6'-Sialyllactose

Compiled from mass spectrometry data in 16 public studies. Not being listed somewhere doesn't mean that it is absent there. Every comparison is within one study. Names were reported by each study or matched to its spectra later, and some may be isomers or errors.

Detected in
• urine (Homo sapiens)  4 studies
• breast milk (Homo sapiens)  3 studies
• milk (Bos taurus)  2 studies
• feces (Homo sapiens)  2 studies
• milk (Ailuropoda melanoleuca)  1 study
• colostrum (Bos taurus)  1 study
• colostrum (Homo sapiens)  1 study
• meconium (Homo sapiens)  1 study
• milk (Homo sapiens)  1 study
• milk (Sus scrofa)  1 study

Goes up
• human urine; chronic kidney disease vs healthy: 3.1× (n=9)